## Polar metabolites in urine of healthy young adult humans

Urine from healthy adults aged 25 to 38 was quenched in cold methanol, filtered to remove proteins, and profiled by hydrophilic interaction chromatography with high-resolution mass spectrometry in both ionization modes. Urine collects small water-soluble compounds that the kidneys clear from blood, including end products of host metabolism, gut-microbial metabolism and diet. These young adults served as the reference group in a study of how urinary metabolites change with age.

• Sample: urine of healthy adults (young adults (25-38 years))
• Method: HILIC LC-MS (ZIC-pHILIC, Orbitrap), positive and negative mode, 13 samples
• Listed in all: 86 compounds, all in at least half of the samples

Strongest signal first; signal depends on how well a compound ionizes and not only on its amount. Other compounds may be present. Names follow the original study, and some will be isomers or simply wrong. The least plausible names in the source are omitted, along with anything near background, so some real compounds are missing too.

| rank | name |
| --- | --- |
| 1 | Hippuric acid |
| 2 | Indoxyl sulfate |
| 3 | Creatinine |
| 4 | Trimethyllysine |
| 5 | Pseudouridine |
| 6 | Carnitine |
| 7 | Histidine |
| 8 | Butyrylcarnitine |
| 9 | N-Acetylarginine |
| 10 | Betaine |
| 11 | Gluconic acid |
| 12 | CAR 2:0 |
| 13 | Taurine |
| 14 | Uric acid |
| 15 | Dimethyllysine |
| 16 | Dimethylguanosine |
| 17 | Citric acid |
| 18 | Tryptophan |
| 19 | 4-Guanidinobutanoic acid |
| 20 | Phenylalanine |
| 21 | N-Acetylglucosamine |
| 22 | N6-Acetyllysine |
| 23 | Pantothenic acid |
| 24 | Tyrosine |
| 25 | Arginine |
| 26 | N2-Acetyllysine |
| 27 | Serine |
| 28 | Hypoxanthine |
| 29 | Glutamine |
| 30 | N6-Methyllysine |
| 31 | Threonine |
| 32 | Glycerophosphoric acid |
| 33 | Adenosine |
| 34 | Xanthine |
| 35 | Citramalic acid |
| 36 | N-Acetylaspartic acid |
| 37 | N-Acetylglutamic acid |
| 38 | 2-Hydroxybutyric acid |
| 39 | N-Acetylcarnosine |
| 40 | Phosphocholine |
| 41 | Leucine |
| 42 | Glycerophosphocholine |
| 43 | CAR 8:0 |
| 44 | Lysine |
| 45 | Creatine |
| 46 | N-Acetylleucine or N-Acetylisoleucine |
| 47 | Asparagine |
| 48 | Carnosine |
| 49 | 3-Carboxypropyl trimethylammonium |
| 50 | CAR 3:0 |
| 51 | 3-Hydroxybutyric acid |
| 52 | Methionine |
| 53 | Quinolinic acid |
| 54 | Succinic acid |
| 55 | Caffeine |
| 56 | CAR 6:0 |
| 57 | Kynurenine |
| 58 | 1,5-Anhydroglucitol |
| 59 | 2-Oxoglutaric acid |
| 60 | Proline |
| 61 | Citrulline |
| 62 | Isoleucine |
| 63 | CAR 10:0 |
| 64 | myo-Inositol |
| 65 | Malic acid |
| 66 | S-Methylergothioneine |
| 67 | Argininosuccinic acid |
| 68 | S-Adenosylmethionine |
| 69 | Aspartic acid |
| 70 | S-Adenosylhomocysteine |
| 71 | Pentose phosphate |
| 72 | Phosphoethanolamine |
| 73 | Glutamic acid |
| 74 | Valine |
| 75 | Nicotinamide |
| 76 | Cytidine |
| 77 | Glycerophosphoethanolamine |
| 78 | Fructose 1,6-bisphosphate |
| 79 | Glyceric acid |
| 80 | Glycochenodeoxycholic acid |
| 81 | Phosphoglyceric acid |
| 82 | Ornithine |
| 83 | Uridine |
| 84 | Glucose 6-phosphate |
| 85 | Fructose 6-phosphate |
| 86 | Glutathione disulfide |

Hippuric acid and indoxyl sulfate, the strongest signals, are conjugates formed from gut-microbial breakdown products of dietary aromatics and tryptophan, and both are cleared by the kidney. Creatinine, pseudouridine and the methylated lysines (trimethyllysine, dimethyllysine) are excreted end products of muscle creatine and of RNA and protein turnover. Caffeine and other diet-derived compounds vary with what each person ate or drank before sampling.